**Fecal metabolites of lung-irradiated mice given fecal microbiota transplantation versus saline (positive ion mode)**

All mice in this comparison received total lung irradiation. One group was first depleted of gut bacteria with an oral antibiotic cocktail (ampicillin, neomycin, vancomycin and metronidazole) and then given daily gavage of a fecal microbiota suspension for 14 days. The other group received saline gavage instead. Feces were profiled by untargeted reverse-phase LC-MS in positive ion mode about three weeks after irradiation.

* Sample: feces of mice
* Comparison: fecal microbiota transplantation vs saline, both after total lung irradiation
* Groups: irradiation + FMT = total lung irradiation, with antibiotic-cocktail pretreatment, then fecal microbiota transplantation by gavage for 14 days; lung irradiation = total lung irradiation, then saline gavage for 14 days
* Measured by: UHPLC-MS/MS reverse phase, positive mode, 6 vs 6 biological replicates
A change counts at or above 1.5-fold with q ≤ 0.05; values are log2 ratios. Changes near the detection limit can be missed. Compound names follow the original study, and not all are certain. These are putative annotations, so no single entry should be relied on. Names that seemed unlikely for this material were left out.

Of 119 compounds compared, 1 was higher and 1 lower in “irradiation + FMT” than in “lung irradiation”.

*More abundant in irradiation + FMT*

| molecule | log2 ratio |
| --- | --- |
| Stearoyl ethanolamide | +2.1 |

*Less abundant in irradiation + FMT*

| molecule | log2 ratio |
| --- | --- |
| Histamine | -3.0 |

Histamine is lower and stearoyl ethanolamide, an N-acylethanolamine lipid, is higher in the transplanted mice. The transplanted group also had the antibiotic pretreatment, so the effect of the transplant cannot be fully separated from that of the earlier microbial depletion.